Title: Cysteinesulfinic acid

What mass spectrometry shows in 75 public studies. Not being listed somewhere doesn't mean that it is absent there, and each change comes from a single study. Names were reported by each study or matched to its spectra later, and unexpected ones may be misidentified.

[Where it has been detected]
- blood plasma (Homo sapiens) — 9 studies
- blood serum (Homo sapiens) — 6 studies
- liver (Mus musculus) — 6 studies
- feces (Homo sapiens) — 4 studies
- blood serum (Mus musculus) — 4 studies
- hippocampus (Mus musculus) — 3 studies
- breast milk (Homo sapiens) — 2 studies
- blood plasma (Mus musculus) — 2 studies
- kidney (Mus musculus) — 2 studies
- brain (Mus musculus) — 2 studies
- leaf (Amaranthus caudatus) — 1 study
- seed (Amaranthus caudatus) — 1 study
- leaf (Amaranthus cruentus) — 1 study
- leaf (Amaranthus hypochondriacus) — 1 study
- seed (Amaranthus hypochondriacus) — 1 study
- whole body (Drosophila melanogaster) — 1 study
- head (Drosophila melanogaster) — 1 study
- feces (Felis catus) — 1 study
- lung (Gallus gallus) — 1 study
- lung (Gallus gallus with Avian orthoavulavirus 1) — 1 study
- feces (Gallus gallus) — 1 study
- HEK293 cells (Homo sapiens) — 1 study
- liver (Homo sapiens) — 1 study
- saliva (Homo sapiens) — 1 study
- T47D cells (Homo sapiens) — 1 study
- colostrum (Homo sapiens) — 1 study
- PC-3M cells (Homo sapiens) — 1 study
- skin (Homo sapiens) — 1 study
- patient-derived xenograft tumor (Homo sapiens with Mus musculus) — 1 study
- breast tumor (Homo sapiens) — 1 study
- meconium (Homo sapiens) — 1 study
- HepaRG cells (Homo sapiens) — 1 study
- ascending aorta (Homo sapiens) — 1 study
- pancreas (Homo sapiens) — 1 study
- Panc 10.05 cells (Homo sapiens) — 1 study
- ISE6 cells (Ixodes scapularis) — 1 study
- ISE6 cells (Ixodes scapularis with Anaplasma phagocytophilum) — 1 study
- ISE6 cells (Ixodes scapularis with Borrelia burgdorferi) — 1 study
- ISE6 cells (Ixodes scapularis with Rickettsia buchneri) — 1 study
- MSIE cells (Mus musculus) — 1 study
- lung (Mus musculus) — 1 study
- epididymal white adipose tissue (Mus musculus) — 1 study
- visceral white adipose tissue (Mus musculus) — 1 study
- prostate (Mus musculus) — 1 study
- placenta (Mus musculus) — 1 study
- fetal serum (Mus musculus) — 1 study
- cecal contents (Mus musculus) — 1 study
- cerebral cortex (Mus musculus) — 1 study
- striatum (Mus musculus) — 1 study
- heart (Mus musculus) — 1 study
- feces (Mus musculus) — 1 study
- liver (Oncorhynchus mykiss) — 1 study
- grain (Oryza sativa) — 1 study
- brain (Rattus norvegicus) — 1 study
- liver (Rattus norvegicus) — 1 study
- blood serum (Rattus norvegicus) — 1 study
- cultured cells (Staphylococcus aureus) — 1 study
- blood serum (Sus scrofa) — 1 study
- heart (Sus scrofa) — 1 study
- feces (Taeniopygia guttata) — 1 study

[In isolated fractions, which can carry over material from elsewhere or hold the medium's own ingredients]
- cultured cells, culture medium (Gardnerella vaginalis) — 1 study
- cultured cells, culture medium (Lactobacillus crispatus) — 1 study

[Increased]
- mid-brain segment including basal ganglia of C57BL/6 mice | postnatal day 56 vs postnatal day 21, vehicle-treated | 2.1-fold (n=6)
- Staphylococcus aureus strain BPH2760 cells | human serum vs RPMI medium | 2.4-fold (n=6)
- Staphylococcus aureus strain BPH2986 cells | human serum vs RPMI medium | 2.2-fold (n=6)
- feces of female C57BL/6J mice | antibiotic treatment vs untreated | 3.2-fold (n=8)
- leaves of 2-month-old greenhouse-grown Amaranthus caudatus plants | cultivar Emerald Tassels vs Coral Fountain | 1.5-fold (n=3)
- skin biopsies from the lower leg of older human adults | acute wound edge day 7 vs unwounded skin | 2-fold (n=13)
- skin biopsies from the lower leg of older human adults | chronic venous ulcer edge vs unwounded skin | 1.6-fold (n=9)

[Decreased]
- venous blood serum of healthy adult men | after maximal exercise vs at rest, untrained men | 3.3-fold (n=7)
- venous blood serum of healthy adult men | after maximal exercise vs at rest, endurance athletes | 2.7-fold (n=11)
- venous blood serum of healthy adult men | after maximal exercise vs at rest, natural bodybuilders | 2.5-fold (n=9)
- venous blood serum of healthy adult men | after maximal exercise vs at rest, sprinters | 4.3-fold (n=8)
- mature unmilled grains of Asian rice (Oryza sativa) varieties | black rice varieties vs brown rice varieties | 1.6-fold (n=4)